# Pseudomonas putida DOT-T1E efflux-pump mutants: polar metabolites after toluene vapour pre-exposure and 60 minutes of liquid toluene shock

Mutants of Pseudomonas putida DOT-T1E lacking either the TtgGHI or the TtgABC toluene efflux pump are grouped together here. They were first exposed to toluene vapour from an evaporation tube inside a sealed flask, which primes solvent-tolerance responses, and then given a 0.1% (v/v) liquid toluene shock. After 60 minutes they were compared with untreated cultures sampled at the same time. Polar metabolites were measured by gas chromatography–mass spectrometry after derivatisation.

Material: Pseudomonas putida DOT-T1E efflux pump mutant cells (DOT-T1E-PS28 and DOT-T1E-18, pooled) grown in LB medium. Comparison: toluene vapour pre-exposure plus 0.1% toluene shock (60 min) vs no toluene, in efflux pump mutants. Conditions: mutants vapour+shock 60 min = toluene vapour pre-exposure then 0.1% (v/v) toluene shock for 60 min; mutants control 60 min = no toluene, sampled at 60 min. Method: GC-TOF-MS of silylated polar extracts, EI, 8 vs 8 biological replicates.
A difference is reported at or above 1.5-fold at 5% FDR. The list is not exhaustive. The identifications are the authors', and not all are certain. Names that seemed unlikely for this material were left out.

Of 30 compounds compared, 8 were higher and 1 lower in “mutants vapour+shock 60 min” than in “mutants control 60 min”.

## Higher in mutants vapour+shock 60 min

| compound | fold change | same direction in |
| --- | --- | --- |
| Ornithine | 2.3-fold | 8/8 |
| Alanine | 2.1-fold | 7/8 |
| Aspartic acid | 1.9-fold | 8/8 |
| Gluconic acid | 1.8-fold | 8/8 |
| Uracil | 1.6-fold | 8/8 |
| Trehalose | 1.6-fold | 8/8 |
| Methionine | 1.6-fold | 8/8 |
| Phenylalanine | 1.6-fold | 8/8 |

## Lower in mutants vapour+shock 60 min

| metabolite | fold change | same direction in |
| --- | --- | --- |
| Glutamine | 1.7-fold | 8/8 |

Ornithine shows the largest rise, together with several other amino acids (alanine, aspartic acid, methionine and phenylalanine) and trehalose. Glutamine falls; both glutamine and ornithine are made from glutamate. Each side mixes two mutants lacking different pumps.